Title: Metabolites in feces of 9-week-old germ-free mice

Germ-free C57BL/6J mice were bred and kept in sterile isolators with sterile chow and water, so their intestines carry no microbes. Weighed fecal pellets collected at 9 weeks of age were extracted in 50% methanol and surveyed by untargeted HILIC LC-MS in negative ion mode.

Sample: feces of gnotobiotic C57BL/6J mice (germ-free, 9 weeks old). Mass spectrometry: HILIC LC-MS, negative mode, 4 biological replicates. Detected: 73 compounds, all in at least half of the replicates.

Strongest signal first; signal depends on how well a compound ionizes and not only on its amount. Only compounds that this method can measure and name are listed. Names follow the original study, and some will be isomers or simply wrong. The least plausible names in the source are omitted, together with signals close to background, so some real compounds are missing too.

  Glutamic acid
  Allantoin
  Threonine
  Mannitol
  Glutamine
  Xanthine
  Arginine
  Asparagine
  Aspartic acid
  Arabitol
  Serine
  Inosine
  Uridine
  N-Acetylalanine
  Shikimic acid
  Histidine
  N-Acetylserine
  Uric acid
  Guanosine
  Taurine
  N-Acetylmethionine
  Pyroglutamic acid
  Thymidine
  N-Acetylthreonine
  Hypoxanthine
  Urocanic acid
  Suberic acid
  Uracil
  Deoxyuridine
  Stachyose
  Raffinose
  Phenylalanine
  Sucrose
  Citrulline
  Tyrosine
  Ornithine
  N-Acetylleucine
  Methionine
  Alanine
  Leucine
  Pimelic acid
  N2-Acetyllysine
  Xanthosine
  Creatine
  Cytidine
  Valine
  Citraconic acid
  Guanine
  Docosahexaenoic acid
  trans-4-Hydroxyproline
  Deoxycytidine
  Tryptophan
  Pantothenic acid
  N-Acetylasparagine
  Glucosamine 6-phosphate
  4-Hydroxybenzoic acid
  N-Acetylaspartic acid
  N-Acetyltryptophan
  Mannosamine
  Proline
  Glucosamine
  N-Acetylphenylalanine
  Ferulic acid
  2-Hydroxyphenylacetic acid
  5-Hydroxylysine
  Cysteine
  trans-Cinnamic acid
  Imidazoleacetic acid
  Cystathionine
  Indole-3-pyruvic acid
  Dehydroascorbic acid
  Glucose 6-phosphate
  Biotin

Glutamic acid and allantoin lead the list, followed by threonine, mannitol, glutamine and other free amino acids such as asparagine and aspartic acid. Dietary plant sugars such as stachyose, raffinose and sucrose are detected, since no microbes are present to ferment them.